Late-maturity seed metabolites of a high-protein, low-oil soybean substitution line versus Suinong14

This chromosome segment substitution line carries wild soybean (ZYD00006) DNA in the background of the cultivar Suinong14 and was selected for high seed protein and low oil. Seeds of both genotypes were harvested at the late maturity stage, 100 days, and profiled by untargeted liquid chromatography–mass spectrometry in negative ion mode.

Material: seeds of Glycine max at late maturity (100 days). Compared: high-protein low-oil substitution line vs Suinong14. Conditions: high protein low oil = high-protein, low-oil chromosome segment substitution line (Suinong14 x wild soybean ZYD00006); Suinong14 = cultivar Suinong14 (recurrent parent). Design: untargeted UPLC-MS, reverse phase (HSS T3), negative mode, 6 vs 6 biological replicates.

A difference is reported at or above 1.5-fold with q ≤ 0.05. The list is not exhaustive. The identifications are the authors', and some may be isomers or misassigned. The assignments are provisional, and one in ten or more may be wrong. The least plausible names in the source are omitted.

Of 117 compounds tested, 6 were higher and 7 lower in “high protein low oil” than in “Suinong14”.

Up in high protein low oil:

| molecule | fold change | consistent replicates |
| --- | --- | --- |
| Stachyose | 68× | 6/6 |
| Galactopinitol B | 17× | 6/6 |
| Glu-Phe | 10× | 5/6 |
| Deoxyguanosine | 2.5× | 6/6 |
| Pantothenic acid | 1.9× | 6/6 |
| Asn-Tyr | 1.8× | 6/6 |

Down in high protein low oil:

| metabolite | fold change | consistent replicates |
| --- | --- | --- |
| LPI 18:1 | 55× | 6/6 |
| Riboflavin | 31× | 6/6 |
| LPI 18:2 | 5.1× | 6/6 |
| UMP | 3× | 6/6 |
| Soyacerebroside I | 3× | 6/6 |
| N-Acetylglutamic acid | 2.1× | 6/6 |
| Succinic acid | 1.6× | 6/6 |

Stachyose and galactopinitol B, a raffinose-family oligosaccharide and a galactosyl cyclitol, are much higher in the line. Both accumulate as soybean seeds mature and dry, so part of this difference may reflect the two genotypes maturing at different rates. Riboflavin and the lysophosphatidylinositols LPI 18:1 and 18:2 are strongly lower.